== Small molecules in blood plasma of healthy adults (HILIC LC-MS, negative ion mode) ==

Fasting morning venous plasma from healthy adults with normal liver and kidney tests was extracted with cold methanol/acetonitrile. The extract was profiled by untargeted hydrophilic-interaction liquid chromatography–mass spectrometry in negative ion mode. These samples served as the healthy reference in a study of rheumatoid arthritis treatment response.

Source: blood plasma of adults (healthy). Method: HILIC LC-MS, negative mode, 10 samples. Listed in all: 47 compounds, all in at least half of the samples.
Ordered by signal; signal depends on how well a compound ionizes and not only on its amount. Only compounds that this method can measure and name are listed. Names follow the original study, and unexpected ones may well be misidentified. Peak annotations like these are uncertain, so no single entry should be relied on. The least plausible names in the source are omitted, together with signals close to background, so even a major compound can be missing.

  Lactic acid
  Glucose
  Oleic acid
  Uric acid
  Palmitic acid
  Stearic acid
  Valine
  Uridine
  Proline
  2-Hydroxybutyric acid
  Tryptophan
  Arginine
  Pyruvic acid
  3-Methyl-2-oxobutanoic acid
  Butyric acid
  Citrulline
  Bilirubin
  Asparagine
  Taurine
  Docosahexaenoic acid
  CAR 4:0;OH
  Glycine
  Dimethylglycine
  CAR 3:0;OH
  Heptadecanoic acid
  N-Acetylgalactosamine
  Catechol sulfate
  Carnitine
  alpha-Tocopherol
  Isoleucine
  S1P
  Hypoxanthine
  N6-Acetyllysine
  Dihomo-gamma-linolenic acid
  Docosapentaenoic acid
  FA 20:2
  Adrenic acid
  FA 20:1
  ADMA
  Allantoin
  p-Cresol
  Glycerophosphocholine
  gamma-Tocopherol
  Homoarginine
  Guanidoacetic acid
  Ergothioneine
  Nicotinamide

Lactic acid, glucose, uric acid and the long-chain free fatty acids oleic, palmitic and stearic acid give the strongest signals, followed by amino acids such as valine and proline. Negative-mode electrospray favours carboxylic acids and other anions, so the ranking reflects ionization as well as abundance.